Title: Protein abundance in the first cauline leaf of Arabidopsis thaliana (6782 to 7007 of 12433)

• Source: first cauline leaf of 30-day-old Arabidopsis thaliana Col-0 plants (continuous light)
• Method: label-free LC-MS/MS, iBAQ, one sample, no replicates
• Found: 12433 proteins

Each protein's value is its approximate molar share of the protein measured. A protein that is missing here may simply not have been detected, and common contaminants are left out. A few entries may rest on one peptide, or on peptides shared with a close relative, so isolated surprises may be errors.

At4g31460 (Large ribosomal subunit protein bL28m) [AT4G31460]: 3.7 ppm; At1g28570 (GDSL esterase/lipase At1g28570) [Q9FXJ1]: 3.7 ppm; At2g37990 (Ribosome biogenesis regulatory protein homolog) [Q9SH88]: 3.7 ppm; LCAT3 (Phospholipase A(1) LCAT3) [Q93V61]: 3.7 ppm; At1g22970 (Cyclin-D1-binding protein) [AT1G22970]: 3.7 ppm; ALF4 (Aberrant root formation protein 4) [Q84VX3]: 3.7 ppm; TSC10A (3-dehydrosphinganine reductase TSC10A) [Q0WRJ2]: 3.7 ppm; SKIP22 (F-box protein SKIP22) [Q9ZUB8]: 3.7 ppm; At1g08570 (Thioredoxin-like 1-1, chloroplastic) [O64654]: 3.7 ppm; At5g32450 (RRM domain-containing protein) [AT5G32450]: 3.7 ppm; SCPL13 (Serine carboxypeptidase-like 13) [Q8H780]: 3.7 ppm; ATI2 (ATG8-interacting protein 2) [Q8VY98]: 3.7 ppm; At2g17033 (Pentatricopeptide repeat-containing protein At2g17033) [Q8GWA9]: 3.7 ppm; At1g78490 (CYP708A3) [AT1G78490]: 3.7 ppm; At1g52540 (non-specific serine/threonine protein kinase) [AT1G52540]: 3.7 ppm; At5g51840 (RAB6-interacting golgin) [AT5G51840]: 3.7 ppm; NRAMP4 (Metal transporter Nramp4) [Q9FN18]: 3.7 ppm; MRG1 (Protein MRG1) [Q94C32]: 3.7 ppm; MAP2A (Methionine aminopeptidase 2A) [Q9FV49]: 3.7 ppm; LHCB7 (Chlorophyll a-b binding protein 7, chloroplastic) [Q9C9K1]: 3.7 ppm.
At3g21300 (Uncharacterized protein At3g21300) [AT3G21300]: 3.7 ppm; ELC (Protein ELC) [Q9LHG8]: 3.7 ppm; At1g19480 (HhH-GPD domain-containing protein) [AT1G19480]: 3.7 ppm; At5g05570 (V-SNARE coiled-coil homology domain-containing protein) [AT5G05570]: 3.7 ppm; KIN7K (Kinesin-like protein KIN-7K, chloroplastic) [F4J8L3]: 3.7 ppm; At2g40860/At2g40870 (Protein kinase and PP2C-like domain-containing protein) [Q940A2]: 3.7 ppm; UBC18 (Probable ubiquitin-conjugating enzyme E2 18) [Q9FMM0]: 3.7 ppm; At1g36980 ((thale cress) hypothetical protein) [AT1G36980]: 3.7 ppm; At5g61310 (Probable cytochrome c oxidase subunit 5C-3) [Q9FLK2]: 3.7 ppm; PRT6 (E3 ubiquitin-protein ligase PRT6) [F4KCC2]: 3.7 ppm; PIP5K8 (Phosphatidylinositol 4-phosphate 5-kinase 8) [Q8RY89]: 3.7 ppm; IDD4 (Protein indeterminate-domain 4, chloroplastic) [Q8GYC1]: 3.6 ppm; VPS34 (Phosphatidylinositol 3-kinase VPS34) [P42339]: 3.6 ppm; At2g33585 (Subtilisin-like protease) [AT2G33585]: 3.6 ppm; At1g02180 (Ferredoxin-like protein) [AT1G02180]: 3.6 ppm; NEDP1 (NEDD8-specific protease 1) [Q9LSS7]: 3.6 ppm; At1g73200 (SMP-LTD domain-containing protein) [AT1G73200]: 3.6 ppm; SCC3 (Sister-chromatid cohesion protein 3) [O82265]: 3.6 ppm; At4g16765 (2-oxoglutarate (2OG) and Fe(II)-dependent oxygenase superfamily protein) [AT4G16765]: 3.6 ppm; At3g07170 (AT3G07170 protein) [AT3G07170]: 3.6 ppm.
NUP88 (Nuclear pore complex protein NUP88) [Q9FFK6]: 3.6 ppm; DCP2 (mRNA-decapping enzyme subunit 2) [Q8GW31]: 3.6 ppm; At3g03560 (Uncharacterized protein) [AT3G03560]: 3.6 ppm; UGT72B3 (UDP-glycosyltransferase 72B3) [Q9LNI1]: 3.6 ppm; ESP4 [AT5G01400]: 3.6 ppm; PILS6 (Protein PIN-LIKES 6) [Q9LZN2]: 3.6 ppm; FAR3 (Fatty acyl-CoA reductase 3) [Q93ZB9]: 3.6 ppm; CSLC4 (Xyloglucan glycosyltransferase 4) [Q9LJP4]: 3.6 ppm; At5g22210 (Aspartyl/glutamyl-tRNA (Asn/Gln) amidotransferase subunit B) [AT5G22210]: 3.6 ppm; PUB52 (U-box domain-containing protein 52) [Q9FKG6]: 3.6 ppm; BAC1 (Mitochondrial arginine transporter BAC1) [Q84UC7]: 3.6 ppm; At2g29310 (Tropinone reductase homolog At2g29310) [Q9ZW14]: 3.6 ppm; At5g05360 (At5g05360) [AT5G05360]: 3.6 ppm; At4g11270 (Uncharacterized protein At4g11270) [AT4G11270]: 3.6 ppm; CRLK2 (Calcium/calmodulin-regulated receptor-like kinase 2) [Q9LFV3]: 3.6 ppm; SUMM2 (Disease resistance protein SUMM2) [P60838]: 3.6 ppm; CCC1 (Cation-chloride cotransporter 1) [Q2UVJ5]: 3.6 ppm; UCH1 (Ubiquitin carboxyl-terminal hydrolase) [Q9FFF2]: 3.6 ppm; RPL12A (Large ribosomal subunit protein uL11z) [P50883]: 3.6 ppm; At3g61480 (Quinoprotein amine dehydrogenase, beta chain-like RIC1-like guanyl-nucleotide exchange factor) [AT3G61480]: 3.6 ppm.
At4g38020 (At4g38020) [AT4G38020]: 3.6 ppm; At2g12550 (Uncharacterized protein At2g12550) [AT2G12550]: 3.6 ppm; PLDBETA1 (Phospholipase D beta 1) [P93733]: 3.6 ppm; ILL3 (IAA-amino acid hydrolase ILR1-like 3) [O81641]: 3.6 ppm; IYO (Transcriptional elongation regulator MINIYO) [Q8GYU3]: 3.6 ppm; At1g73460 (Uncharacterized protein At1g73460) [AT1G73460]: 3.6 ppm; At1g21660 (AT1G21660 protein) [AT1G21660]: 3.6 ppm; CDKD-2 (Cyclin-dependent kinase D-2) [Q9C9M7]: 3.6 ppm; At3g12300 (BUG22) [AT3G12300]: 3.6 ppm; At2g04940 (Phospholipid scramblase) [AT2G04940]: 3.6 ppm; At4g11440 (Mitochondrial substrate carrier family protein) [AT4G11440]: 3.6 ppm; ITN1 (Ankyrin repeat-containing protein ITN1) [Q9C7A2]: 3.6 ppm; At5g22620 (Probable 2-carboxy-D-arabinitol-1-phosphatase) [Q9FNJ9]: 3.6 ppm; AT1G24560: 3.6 ppm; AT1G31490: 3.6 ppm; AN (C-terminal binding protein AN) [O23702]: 3.6 ppm; AT5G41960: 3.6 ppm; At2g18910 (Hydroxyproline-rich glycoprotein family protein) [AT2G18910]: 3.6 ppm; PTB (Polypyrimidine tract-binding protein homolog 1) [Q9MAC5]: 3.6 ppm; PME64 (Probable pectinesterase/pectinesterase inhibitor 64) [Q8L7Q7]: 3.6 ppm.
CAF1-7 (Probable CCR4-associated factor 1 homolog 7) [Q9SKZ2]: 3.6 ppm; At1g72190 (D-isomer specific 2-hydroxyacid dehydrogenase family protein) [AT1G72190]: 3.5 ppm; At5g67610 (Transmembrane protein (DUF2215)) [AT5G67610]: 3.5 ppm; At2g19340 (Uncharacterized protein At2g19340) [AT2G19340]: 3.5 ppm; CCR4-6 (Carbon catabolite repressor protein 4 homolog 6) [Q8VYU4]: 3.5 ppm; TCP21 (Transcription factor TCP21) [Q9FTA2]: 3.5 ppm; GSTF4 (Glutathione S-transferase F4) [Q84TK0]: 3.5 ppm; THO2 (THO complex subunit 2) [F4IAT2]: 3.5 ppm; FGT1 (Protein FORGETTER 1) [F4IF36]: 3.5 ppm; KIN14D (Kinesin-like protein KIN-14D) [F4JGP4]: 3.5 ppm; IPSP (Metal-independent phosphoserine phosphatase) [F4KI56]: 3.5 ppm; At2g03270 (DNA helicase) [AT2G03270]: 3.5 ppm; NUP96 (Nuclear pore complex protein NUP96) [Q8LLD0]: 3.5 ppm; AT3G10630 (Glycosyltransferase): 3.5 ppm; SSP5 [AT5G11860]: 3.5 ppm; At1g33030 (O-methyltransferase family protein) [AT1G33030]: 3.5 ppm; TBL26 (Protein trichome birefringence-like 26) [O04621]: 3.5 ppm; PPR336 (Small ribosomal subunit protein mS86 (rPPR1)) [Q8LE47]: 3.5 ppm; EML (Embryogenesis-like protein) [Q9M9H3]: 3.5 ppm; TYW1 (S-adenosyl-L-methionine-dependent tRNA 4-demethylwyosine synthase) [Q8RXN5]: 3.5 ppm.
GNAT4 (GCN5-related N-acetyltransferase 4, chloroplastic) [Q9ZV08]: 3.5 ppm; ULI3 [AT5G59920]: 3.5 ppm; TULP9 (Tubby-like F-box protein 9) [Q9SQU1]: 3.5 ppm; LTPG12 (Non-specific lipid transfer protein GPI-anchored 12) [Q9ZVC7]: 3.5 ppm; IQD32 (Protein IQ-DOMAIN 32) [Q9FXI5]: 3.5 ppm; At5g54830 (Cytochrome b561, DM13 and DOMON domain-containing protein At5g54830) [Q9FFU6]: 3.5 ppm; TON1B (Protein TONNEAU 1b) [Q9FQ24]: 3.5 ppm; EB1A (Microtubule-associated protein RP/EB family member 1A) [Q7XJ60]: 3.5 ppm; TOL5 (TOM1-like protein 5) [Q9FFQ0]: 3.5 ppm; RRP41 (Exosome complex component RRP41 homolog) [Q9SP08]: 3.5 ppm; CHR12 (Probable ATP-dependent DNA helicase CHR12) [F4J9M5]: 3.5 ppm; NEK7 (Serine/threonine-protein kinase Nek7) [Q9LHI7]: 3.5 ppm; COX19-2 [AT1G69750]: 3.5 ppm; At5g04550 ((thale cress) hypothetical protein) [AT5G04550]: 3.5 ppm; At3g01210 (RRM domain-containing protein) [AT3G01210]: 3.5 ppm; XRCC1 (DNA-repair protein XRCC1) [Q24JK4]: 3.5 ppm; STY46 (Serine/threonine-protein kinase STY46) [F4JTP5]: 3.5 ppm; At4g35930 (F-box protein At4g35930) [Q5XF11]: 3.5 ppm; CID3 (Polyadenylate-binding protein-interacting protein 3) [Q8L793]: 3.5 ppm; CRK1 (CDPK-related kinase 1) [O80673]: 3.5 ppm.
YY1 (Zinc finger transcription factor YY1) [Q2V3L3]: 3.5 ppm; NHL2 (NDR1/HIN1-like protein 2) [Q9SRN1]: 3.5 ppm; At3g45620 (Transducin/WD40 repeat-like superfamily protein) [AT3G45620]: 3.5 ppm; SUS5 (Sucrose synthase 5) [F4K5W8]: 3.5 ppm; CPK27 (Calcium-dependent protein kinase 27) [Q9ZSA4]: 3.5 ppm; At1g14620 (Large ribosomal subunit protein mL46) [AT1G14620]: 3.5 ppm; CHAT ((Z)-3-hexen-1-ol acetyltransferase) [Q9SRQ2]: 3.5 ppm; NPF5.15 (Protein NRT1/ PTR FAMILY 5.15) [Q9SK99]: 3.5 ppm; PUB41 (U-box domain-containing protein 41) [Q0WUF6]: 3.5 ppm; At5g14460 (tRNA pseudouridine(55) synthase) [AT5G14460]: 3.5 ppm; GFAT1 (Glutamine--fructose-6-phosphate aminotransferase [isomerizing] 1) [Q9LIP9]: 3.5 ppm; AT5G41020: 3.5 ppm; At4g35140 (Transducin/WD40 repeat-like superfamily protein) [AT4G35140]: 3.5 ppm; TFCD (Tubulin-folding cofactor D) [Q8L5R3]: 3.5 ppm; GHR1 (LRR receptor-like serine/threonine-protein kinase GHR1) [C0LGQ9]: 3.5 ppm; At1g67410 (Exostosin family protein) [AT1G67410]: 3.5 ppm; PNP2 (Polyribonucleotide nucleotidyltransferase 2, mitochondrial) [Q9S7G6]: 3.5 ppm; At3g05170 (Phosphoglycerate mutase-like protein AT74) [Q9MAA2]: 3.5 ppm; ZFWD1 (Zinc finger CCCH domain-containing protein 48) [Q9FNZ2]: 3.5 ppm; At5g40080 (Uncharacterized protein) [AT5G40080]: 3.5 ppm.
MED8 (Mediator of RNA polymerase II transcription subunit 8) [Q4V3C1]: 3.5 ppm; At2g31740 (S-adenosyl-L-methionine-dependent methyltransferases superfamily protein) [AT2G31740]: 3.4 ppm; CPK23 (Calcium-dependent protein kinase 23) [Q9M101]: 3.4 ppm; FAO3 (Long-chain-alcohol oxidase FAO3) [Q9LW56]: 3.4 ppm; SIB1 (Sigma factor binding protein 1, chloroplastic) [Q9LDH1]: 3.4 ppm; MIP2 (MAG2-interacting protein 2) [Q9FIN7]: 3.4 ppm; At1g26170 (ARM repeat superfamily protein) [AT1G26170]: 3.4 ppm; S40-7 (Protein S40-7) [Q9LKA1]: 3.4 ppm; PME46 (Probable pectinesterase/pectinesterase inhibitor 46) [Q9FF78]: 3.4 ppm; At1g73390 (At1g73390) [AT1G73390]: 3.4 ppm; At4g19390 (Uncharacterized protein family (UPF0114)) [AT4G19390]: 3.4 ppm; TUBA6 (Tubulin alpha-6 chain) [P29511]: 3.4 ppm; SMG7 (Nonsense-mediated mRNA decay factor SMG7) [A9QM73]: 3.4 ppm; At3g08947 (ARM repeat superfamily protein) [AT3G08947]: 3.4 ppm; At1g50020 (F2J10.10 protein) [AT1G50020]: 3.4 ppm; At5g18760 (At5g18760) [AT5G18760]: 3.4 ppm; At1g53710 (Calcineurin-like metallo-phosphoesterase superfamily protein) [AT1G53710]: 3.4 ppm; At4g22290 ((thale cress) hypothetical protein) [AT4G22290]: 3.4 ppm; YAB5 (Axial regulator YABBY 5) [Q8GW46]: 3.4 ppm; At2g43320 ((thale cress) hypothetical protein) [AT2G43320]: 3.4 ppm.
At2g31060 (Putative GTP-binding protein) [AT2G31060]: 3.4 ppm; KINUA (Kinesin-like protein KIN-UA) [Q9FZ06]: 3.4 ppm; FOX5 (Berberine bridge enzyme-like 7) [Q9FZC8]: 3.4 ppm; At5g40830 (S-adenosyl-L-methionine-dependent methyltransferases superfamily protein) [AT5G40830]: 3.4 ppm; At2g37520 (Uncharacterized protein At2g37520) [AT2G37520]: 3.4 ppm; PDCB5 (PLASMODESMATA CALLOSE-BINDING PROTEIN 5) [Q9M2K6]: 3.4 ppm; At5g13310 ((thale cress) hypothetical protein) [AT5G13310]: 3.4 ppm; At1g03760 (Prefoldin chaperone subunit family protein) [AT1G03760]: 3.4 ppm; At5g10830 ((thale cress) hypothetical protein) [AT5G10830]: 3.4 ppm; DTX28 (Protein DETOXIFICATION 28) [Q9FNC1]: 3.4 ppm; emb1974 [AT3G07060]: 3.4 ppm; At3g55540 (NTF2 domain-containing protein) [AT3G55540]: 3.4 ppm; CSLA1 (Probable glucomannan 4-beta-mannosyltransferase 1) [Q84W54]: 3.4 ppm; MBD2 (Methyl-CpG-binding domain-containing protein 2) [Q8LA53]: 3.4 ppm; HSFA1B (Heat stress transcription factor A-1b) [O81821]: 3.4 ppm; At2g10950 (BSD domain-containing protein) [AT2G10950]: 3.4 ppm; At4g14368 (Regulator of chromosome condensation (RCC1) family protein) [AT4G14368]: 3.4 ppm; BEL1 (Homeobox protein BEL1 homolog) [Q38897]: 3.4 ppm; TFCA (Tubulin-folding cofactor A) [O04350]: 3.4 ppm; GONST3 (GDP-mannose transporter GONST3) [Q9S845]: 3.4 ppm.
KNAT5 (Homeobox protein knotted-1-like 5) [P48002]: 3.4 ppm; PAGR (Protein PECTIC ARABINOGALACTAN SYNTHESIS-RELATED) [Q9LIN9]: 3.4 ppm; AVT3A (Amino acid transporter AVT3A) [Q9FKY3]: 3.4 ppm; AT5G47950: 3.4 ppm; PCMP-H66 (Pentatricopeptide repeat-containing protein At2g15690, mitochondrial) [Q9ZQE5]: 3.4 ppm; TCP23 (Transcription factor TCP23) [Q9LQF0]: 3.4 ppm; PYRP2 (5-amino-6-(5-phospho-D-ribitylamino)uracil phosphatase, chloroplastic) [Q9LDD5]: 3.4 ppm; At1g23950 (UPF0725 protein At1g23950) [Q9LR97]: 3.4 ppm; GRF11 (14-3-3-like protein GF14 omicron) [Q9S9Z8]: 3.4 ppm; At5g20220 (Zinc knuckle (CCHC-type) family protein) [AT5G20220]: 3.4 ppm; CYCL1-1 (Cyclin-L1-1) [Q8RWV3]: 3.4 ppm; At3g12685 (Acid phosphatase/vanadium-dependent haloperoxidase-related protein) [AT3G12685]: 3.4 ppm; At4g03120 (U1 small nuclear ribonucleoprotein C) [Q56XE4]: 3.4 ppm; At1g63310 (Uncharacterized protein At1g63310) [AT1G63310]: 3.4 ppm; TOC90 (Translocase of chloroplast 90, chloroplastic) [Q6S5G3]: 3.3 ppm; NRT2.7 (High affinity nitrate transporter 2.7) [Q9LYK2]: 3.3 ppm; At1g08940 (Phosphoglycerate mutase-like protein AT74H) [O04035]: 3.3 ppm; At4g33490 (Eukaryotic aspartyl protease family protein) [AT4G33490]: 3.3 ppm; ABCG32 (ABC transporter G family member 32) [O81016]: 3.3 ppm; At5g62650 (Tic22-like family protein) [AT5G62650]: 3.3 ppm.
LPP3 (Putative lipid phosphate phosphatase 3, chloroplastic) [Q8LFD1]: 3.3 ppm; RRP45B (Exosome complex component RRP45B) [Q9M209]: 3.3 ppm; At1g16740 (50S ribosomal protein L20) [AT1G16740]: 3.3 ppm; FHY3 (Protein FAR-RED ELONGATED HYPOCOTYL 3) [Q9LIE5]: 3.3 ppm; PYL9 (Abscisic acid receptor PYL9) [Q84MC7]: 3.3 ppm; LHB1B1 [AT2G34430]: 3.3 ppm; POT12 (Putative potassium transporter 12) [O80739]: 3.3 ppm; At1g05840 (Eukaryotic aspartyl protease family protein) [AT1G05840]: 3.3 ppm; LYK4 (LysM domain receptor-like kinase 4) [O64825]: 3.3 ppm; KIN13A (Kinesin-like protein KIN-13A) [Q940B8]: 3.3 ppm; EMB2756 [AT1G34550]: 3.3 ppm; At1g71080 ((thale cress) hypothetical protein) [AT1G71080]: 3.3 ppm; At1g30130 (At1g30130) [AT1G30130]: 3.3 ppm; At3g03590 (DM2 domain-containing protein) [AT3G03590]: 3.3 ppm; UGE2 (UDP-glucose 4-epimerase 2) [Q9T0A7]: 3.3 ppm; GNT2 (Alpha-1,6-mannosyl-glycoprotein 2-beta-N-acetylglucosaminyltransferase) [Q9FT88]: 3.3 ppm; XTH19 (Xyloglucan endotransglucosylase/hydrolase protein 19) [Q9M0D1]: 3.3 ppm; At5g44450 (Alpha N-terminal protein methyltransferase 1) [Q5PP70]: 3.3 ppm; KCS3 (3-ketoacyl-CoA synthase 3) [Q9LQP8]: 3.3 ppm; TPS10 (Probable alpha,alpha-trehalose-phosphate synthase [UDP-forming] 10) [O80738]: 3.3 ppm.
At2g18630 (UPF0496 protein At2g18630) [Q56XQ0]: 3.3 ppm; At1g72500 (Inter alpha-trypsin inhibitor, heavy chain-like protein) [AT1G72500]: 3.3 ppm; TPK5 (Two-pore potassium channel 5) [Q9S6Z8]: 3.3 ppm; NUDT25 (Nudix hydrolase 25) [Q9C6Z2]: 3.3 ppm; AT1G28530: 3.3 ppm; At1g04985 ((thale cress) hypothetical protein) [AT1G04985]: 3.3 ppm.